Plasma metabolome of primary tolerant stem cell transplant recipients compared with their healthy sibling donors

Patients who received allogeneic haematopoietic stem cells from an HLA-identical sibling were sampled one to two years after transplantation. All were primary operationally tolerant: they never developed graft-versus-host disease and no longer took immunosuppressive drugs. Their plasma was compared with that of healthy sibling donors, collected before stem cell donation. Recipients also differ from donors in their underlying blood disorder, conditioning treatment and post-transplant care.

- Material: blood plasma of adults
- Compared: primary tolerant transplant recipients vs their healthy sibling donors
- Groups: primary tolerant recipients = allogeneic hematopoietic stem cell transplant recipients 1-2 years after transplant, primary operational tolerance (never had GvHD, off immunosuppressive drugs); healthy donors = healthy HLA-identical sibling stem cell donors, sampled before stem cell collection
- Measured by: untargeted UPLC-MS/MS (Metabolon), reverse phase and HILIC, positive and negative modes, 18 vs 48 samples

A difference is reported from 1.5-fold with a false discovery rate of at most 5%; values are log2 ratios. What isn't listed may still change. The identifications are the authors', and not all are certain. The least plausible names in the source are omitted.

Of 758 compounds tested, 6 were higher and 5 lower in “primary tolerant recipients” than in “healthy donors”.

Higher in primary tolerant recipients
molecule,log2_fold_change,consistent_replicates
Ectoine,+1.2,15/18
Quinolinic acid,+0.9,18/18
Hydantoin-5-propionic acid,+0.9,13/18
Adenosine,+0.8,9/9
Galactosylhydroxylysine,+0.8,15/18
Cystathionine,+0.7,16/18

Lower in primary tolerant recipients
compound,log2_fold_change,consistent_replicates
Hydrocinnamic acid,-1.6,14/16
Cysteine-glutathione disulfide,-1.2,16/18
gamma-Glu-Cit,-0.8,16/18
CAR 22:4,-0.8,16/17
Cys-Gly,-0.7,17/18

Quinolinic acid, adenosine, cystathionine and galactosylhydroxylysine are higher in recipients, while cysteine-glutathione disulfide, cysteinylglycine and gamma-glutamylcitrulline are lower. Together these point to altered thiol and glutathione turnover and tryptophan catabolism. Lower hydrocinnamic acid, a gut-microbial product, is consistent with a disturbed microbiome after transplantation. Recipients with secondary tolerance show weaker versions of these shifts and those with active GvHD show stronger ones, so they probably reflect transplantation and its aftermath rather than tolerance itself.